== Polar metabolites detected in shoots of control Lotus tenuis plants ==

Lotus tenuis (also called Lotus glaber, narrowleaf trefoil) is a cultivated forage legume grown on lowland grasslands, and it is treated in this study as a glycophyte. Plants of variety La Esmeralda were grown for 32 days in soil with nutrient solution and no added NaCl. Whole vegetative shoots were harvested in mid-light period, and their polar extracts were derivatized and analysed by GC-MS.

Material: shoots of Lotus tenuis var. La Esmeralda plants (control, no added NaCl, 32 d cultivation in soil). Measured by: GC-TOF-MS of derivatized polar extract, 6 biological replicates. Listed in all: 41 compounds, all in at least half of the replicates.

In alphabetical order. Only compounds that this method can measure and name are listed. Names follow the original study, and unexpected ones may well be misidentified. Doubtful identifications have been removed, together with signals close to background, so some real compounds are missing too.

2-Isopropylmalic acid; 3-Hydroxy-3-methylglutaric acid; 4-Hydroxybenzoic acid; 4-Hydroxycinnamic acid; 4-O-Methyl-myo-inositol; Alanine; Asparagine; Aspartic acid; beta-Alanine; cis-Aconitic acid; Citramalic acid; Citric acid; Dehydroascorbic acid; Erythritol.
Erythronic acid; Ferulic acid; Fructose; Fumaric acid; GABA; Galactaric acid: detected in 5 of 6; Galactinol: detected in 5 of 6; Galactonic acid; Glucaric acid; Glucose; Glutamic acid; Glyceric acid; Glycerophosphoglycerol; Lysine.
Maltose: detected in 3 of 6; Methyl glucoside; myo-Inositol; Phosphate; Pinitol; Putrescine; Quinic acid; Raffinose: detected in 5 of 6; Serine; Sucrose; Threonic acid; Threonic acid 1,4-lactone; Threonine.

Detected compounds span sugars and sugar alcohols such as erythritol, the legume cyclitols pinitol and ononitol, amino acids including GABA and lysine, and organic acids from the tricarboxylic acid cycle. This is a detection list and is not ordered by abundance.